## Metabolites detected in human faeces from people with colorectal cancer and from healthy people, positive ion mode

Stool samples came from people with colorectal cancer and from healthy people. They were extracted with cold 80% methanol and profiled by untargeted liquid chromatography–mass spectrometry, with compounds identified against spectral libraries. The wider study examined links between gut bacterial plasmids, their hosts, trace elements and faecal metabolites in colorectal cancer risk.

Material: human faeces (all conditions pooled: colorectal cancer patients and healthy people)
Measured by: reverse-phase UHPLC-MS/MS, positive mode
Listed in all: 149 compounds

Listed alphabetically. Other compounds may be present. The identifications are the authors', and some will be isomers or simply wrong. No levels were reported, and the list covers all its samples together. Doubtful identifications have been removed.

1-Methyladenosine
1-Methylguanine
2-Aminoadipic acid
3-Methyl-2-oxobutanoic acid
3-Methylhistidine
3-Methylindole
3-Ureidopropionic acid
4-Acetamidobutanoic acid
4-Guanidinobutanoic acid
4-Hydroxycinnamic acid
5'-Methylthioadenosine
5-Aminopentanoic acid
5-Hydroxyindoleacetic acid
7-Methylxanthine
Adenosine
Agmatine
Ala-Ala
Ala-Ile
Ala-Lys
Ala-Pro
Ala-Trp
Ala-Val
Allantoin
alpha-Tocopherol
AMP
Anthranilic acid
Arginine
Asp-Glu
Asp-Phe
Asparagine
Aspartic acid
Biliverdin
Biotin
Cadaverine
Caffeine
Carbamoylaspartic acid
Carnitine
Cholest-4-en-3-one
Cholesterol
Choline
Citrulline
CMP
Cotinine
Creatine
Creatinine
Cyclo(Pro-Tyr)
Cystine
Cytidine
Cytosine
Daidzein
Deoxyadenosine
Deoxycytidine
Deoxyguanosine
Diaminopimelic acid
Dihydroorotic acid
Dihydrothymine
Equol
Ergothioneine
GABA
Genistein
Glu-Glu
Glu-Thr
Glucosamine
Glutamic acid
Glutamine
Glutaric acid
Gly-Leu
Gly-Phe
Gly-Pro
Gly-Val
Glycitein
Guanidoacetic acid
Hippuric acid
Histamine
Histidine
Hypoxanthine
Imidazoleacetic acid
Imidazolelactic acid
Indole
Indole-3-acetic acid
Indoleacrylic acid
Indolelactic acid
Inosine
Kynurenic acid
Leu-Ala
Leu-Pro
Lysine
Methionine
N-Acetylarginine
N-Acetylglucosamine
N-Acetylleucine
N-Acetylmethionine
N-Acetylornithine
N-Acetylphenylalanine
N-Acetylputrescine
N-Acetyltryptophan
N-Acetylvaline
N1-Methyl-4-pyridone-3-carboxamide
N2,N2-Dimethylguanosine
N6,N6,N6-Trimethyllysine
N6-Acetyllysine
N6-Methyladenine
N8-Acetylspermidine
Nicotinamide
Nicotinic acid
Ornithine
Palmitoylethanolamide
Pantothenic acid
Phe-Phe
Phenethylamine
Phenylacetylglutamine
Phenylacetylglycine
Phenylalanine
Phytosphingosine
Pipecolic acid
Pro-Gly
Pro-Leu
Proline
Pyridoxal
Pyridoxamine
Pyridoxine
Pyroglutamic acid
Quinic acid
Riboflavin
Serine
Spermidine
Sphingosine
Stachydrine
Stercobilin
Taurine
Theobromine
Theophylline
Thiamine
Thr-Leu
Threonine
Thymidine
Thymine
Trigonelline
Tryptamine
Tryptophan
Tyramine
Tyrosine
UMP
Uracil
Urocanic acid
Val-Phe
Val-Pro
Valine
Xanthine

Many entries are typical products of gut microbial metabolism. These include stercobilin from bilirubin breakdown, indole and 3-methylindole from tryptophan, cadaverine and agmatine from amino acid decarboxylation, and equol from the soy isoflavone daidzein. Caffeine, theobromine and cotinine reflect coffee, cocoa and tobacco exposure, and because the list is pooled across all donors they need not occur in every sample.